# Fecal metabolite changes with sodium butyrate in young rats after neonatal hypoxic–ischemic brain injury

Rat pups given a hypoxic–ischemic brain injury at 7–10 days of age received either sodium butyrate (100 mg/kg) or saline by stomach tube daily for two weeks. The injury was left carotid artery ligation plus 2 h at 8% oxygen. Butyrate is a short-chain fatty acid normally produced by gut bacteria, and it fuels colon cells and affects gene regulation through histone modification. Colonic and rectal feces were profiled by untargeted GC-MS.

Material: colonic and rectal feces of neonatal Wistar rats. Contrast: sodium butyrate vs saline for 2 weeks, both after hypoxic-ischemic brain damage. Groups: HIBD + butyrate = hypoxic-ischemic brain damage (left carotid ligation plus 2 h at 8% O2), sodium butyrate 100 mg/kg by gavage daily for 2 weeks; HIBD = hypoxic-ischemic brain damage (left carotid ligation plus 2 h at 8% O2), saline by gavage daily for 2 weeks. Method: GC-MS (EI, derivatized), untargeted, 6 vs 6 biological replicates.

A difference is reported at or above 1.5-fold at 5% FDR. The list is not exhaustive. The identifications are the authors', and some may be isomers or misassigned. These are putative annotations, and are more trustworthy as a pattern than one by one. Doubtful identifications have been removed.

Of 88 compounds tested, 17 were higher and 13 lower in “HIBD + butyrate” than in “HIBD”.

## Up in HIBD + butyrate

| Molecule | Fold | Replicates agreeing |
| --- | --- | --- |
| Caproic acid | 11-fold | 6/6 |
| Dihydrocaffeic acid | 8.7-fold | 6/6 |
| 3-Hydroxybutyric acid | 7.7-fold | 6/6 |
| GABA | 6.1-fold | 6/6 |
| Cadaverine | 5.8-fold | 6/6 |
| Arabitol | 4-fold | 6/6 |
| Succinic acid | 4-fold | 6/6 |
| Erythritol | 3.2-fold | 6/6 |
| Mannose | 2.9-fold | 5/6 |
| 4-Hydroxyphenylacetic acid | 2.9-fold | 6/6 |
| Creatinine | 2.1-fold | 6/6 |
| Desaminotyrosine | 1.9-fold | 6/6 |
| Valeric acid | 1.9-fold | 6/6 |
| Galactose | 1.8-fold | 6/6 |
| 5-Hydroxyindoleacetic acid | 1.6-fold | 6/6 |
| Phenylacetic acid | 1.5-fold | 6/6 |
| 3,4-Dihydroxybutyric acid | 1.5-fold | 6/6 |

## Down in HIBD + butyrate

| Compound | Fold | Replicates agreeing |
| --- | --- | --- |
| Aspartic acid | 2.8-fold | 6/6 |
| Adenine | 2.7-fold | 6/6 |
| Benzoic acid | 2.5-fold | 6/6 |
| Malic acid | 2.3-fold | 6/6 |
| 2-Oxobutanoic acid | 2.3-fold | 6/6 |
| Phenylalanine | 2.1-fold | 6/6 |
| Uric acid | 2.1-fold | 6/6 |
| Glutamine | 2-fold | 6/6 |
| Citric acid | 1.8-fold | 6/6 |
| Gluconic acid | 1.7-fold | 5/6 |
| Isoleucine | 1.7-fold | 6/6 |
| 3-(3-Hydroxyphenyl)propanoic acid | 1.7-fold | 6/6 |
| Fumaric acid | 1.6-fold | 6/6 |

Butyrate treatment raises caproic acid, 3-hydroxybutyric acid, GABA and cadaverine several-fold, along with the sugar alcohols arabitol and erythritol. Caproic, succinic and 3-hydroxybutyric acid move back toward sham levels, while aspartic acid, glutamine and phenylalanine fall further below them. Butyrate itself is too volatile to be captured reliably by this method.